Positive-mode metabolites in hemolymph of germ-free Plagiodera versicolora larvae

Hemolymph was collected from germ-free third-instar larvae of the willow leaf beetle Plagiodera versicolora by cutting a leg, pooled from many larvae per sample. It was profiled by untargeted reverse-phase LC-MS in positive ionization mode. Insect hemolymph carries sugars, amino acids and lipids between the gut, fat body and other tissues.

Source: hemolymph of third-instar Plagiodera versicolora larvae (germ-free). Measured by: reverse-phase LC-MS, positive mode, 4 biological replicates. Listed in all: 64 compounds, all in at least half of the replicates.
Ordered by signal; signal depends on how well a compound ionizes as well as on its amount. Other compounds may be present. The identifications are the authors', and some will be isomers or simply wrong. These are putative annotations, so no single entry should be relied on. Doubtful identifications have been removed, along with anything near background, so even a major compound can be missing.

- Proline
- Choline
- Histidine
- Citrulline
- Glutamine
- N1-Acetylspermidine
- Tryptophan
- Xanthine
- Uracil
- Methionine
- Phosphocholine
- DG 18:0_18:2
- Glutathione disulfide
- gamma-Glu-Leu
- N-Acetyllysine
- Nicotinic acid
- Guanine
- Leu-Pro
- Leu-Asp
- N6-Acetyllysine
- Glutamic acid
- 4-Acetamidobutanoic acid
- Glu-Ile
- Riboflavin
- Ala-Leu
- Pantothenic acid
- gamma-Glu-Phe
- 2-Aminoadipic acid
- Spermidine
- Gly-Leu
- Threonine
- Pro-Glu
- Putrescine
- Serine
- Tyr-Gly
- Val-Pro
- Ser-Val
- Ile-Gly
- Cytosine
- 5'-Methylthioadenosine
- N-Acetyltyrosine
- Pyridoxine
- Thr-Pro
- Methionine sulfoxide
- Asp-Pro
- Ala-Phe
- Pro-Val
- Lys-Pro
- Ala-Pro
- Ile-Glu
- Val-Phe
- Gly-Pro
- Tyr-Ala
- Ornithine
- Glu-Leu
- Leu-Phe
- Glycine
- Gly-Phe
- Lys-Leu [found in 3 of 4]
- Leu-Ile
- Ile-Leu [found in 2 of 4]
- Val-Ile
- Leu-Leu
- Leu-Thr [found in 3 of 4]

Proline gives the strongest signal, followed by choline, histidine, citrulline and glutamine. Proline serves as a fuel in many beetles. The polyamines spermidine and putrescine and acetylated spermidine are present, along with a long series of small dipeptides.